PG 32:0

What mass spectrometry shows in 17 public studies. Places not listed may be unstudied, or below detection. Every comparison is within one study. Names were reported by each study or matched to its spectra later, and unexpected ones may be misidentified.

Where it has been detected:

- cultured cells (Pseudomonas aeruginosa) [2 studies]
- whole body (Anopheles coluzzii with Plasmodium falciparum) [1 study]
- shoot (Arabidopsis thaliana) [1 study]
- cultured cells (Chaetoceros tenuissimus) [1 study]
- heart left ventricle (Homo sapiens) [1 study]
- THP-1 macrophages (Homo sapiens) [1 study]
- esophageal squamous cell carcinoma cells (Homo sapiens) [1 study]
- colorectal tumor (Mus musculus) [1 study]
- inner ear (Mus musculus) [1 study]
- brown adipose tissue (Mus musculus) [1 study]
- cerebral cortex (Mus musculus) [1 study]
- liver (Mus musculus) [1 study]
- leaf (Solanum lycopersicum) [1 study]
- cultured cells (Staphylococcus aureus) [1 study]
- anaerobic microcosm (microbial community) [1 study]
- ocean water column (microbial community) [1 study]

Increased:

- tunicamycin (100 ng/ml) vs DMSO, ire1a ire1b double mutant — shoots of 14-day-old Arabidopsis thaliana seedlings grown in vitro — 1.9× (n=6)
- ire1a ire1b double mutant vs wild type, both on tunicamycin — shoots of 14-day-old Arabidopsis thaliana seedlings grown in vitro — 1.5× (n=6)

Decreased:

- IRE1A-complemented vs ire1a ire1b double mutant, both on tunicamycin — shoots of 14-day-old Arabidopsis thaliana seedlings grown in vitro — 1.6× (n=6)
- IRE1B-complemented vs ire1a ire1b double mutant, both on tunicamycin — shoots of 14-day-old Arabidopsis thaliana seedlings grown in vitro — 2.6× (n=6)